== Liver lipids of gonadal female versus gonadal male XX mice in the Four Core Genotypes model ==

In the Four Core Genotypes mouse model, the testis-determining gene Sry sits on an autosome rather than the Y chromosome, so gonadal sex can be set independently of sex chromosomes. Here livers from XX mice with ovaries are compared with livers from XX mice with testes. Any difference stems from gonadal sex and circulating sex hormones, not from the number of X chromosomes.

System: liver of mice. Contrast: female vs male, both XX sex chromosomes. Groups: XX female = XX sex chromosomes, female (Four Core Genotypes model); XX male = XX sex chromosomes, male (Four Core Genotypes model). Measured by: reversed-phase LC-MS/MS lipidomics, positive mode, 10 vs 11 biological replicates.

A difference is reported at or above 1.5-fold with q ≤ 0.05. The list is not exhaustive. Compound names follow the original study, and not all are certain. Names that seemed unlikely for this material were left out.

Of 208 compounds tested, 9 were higher and 6 lower in “XX female” than in “XX male”.

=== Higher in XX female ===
HexCer 18:1;O2/18:0: 18x; Cer 18:1;O2/18:0: 4.4x; HexCer 18:1;O2/16:0: 2.4x; SM 18:1;O2/18:0: 2.2x; HexCer 18:1;O2/23:0: 1.9x; PC 18:0_22:5: 1.7x; LPC 18:0: 1.7x; SM 18:1;O2/23:0: 1.7x; HexCer 18:1;O2/24:1: 1.5x.

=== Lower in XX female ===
Cer 18:1;O2/23:0: 2.6x; Cer 18:1;O2/22:0: 1.9x; PI 34:2: 1.8x; PC 15:0_18:2: 1.7x; SM 18:1;O2/22:0: 1.6x; PI 38:3: 1.5x.

The hexosylceramide containing stearate stands out as strongly higher in gonadal females, together with ceramide and sphingomyelin bearing C18 chains. Ceramides with C22 and C23 chains are lower. The change scores show the same pattern in XY gonadal females and little of it in the male groups, so it follows gonadal sex rather than chromosome complement.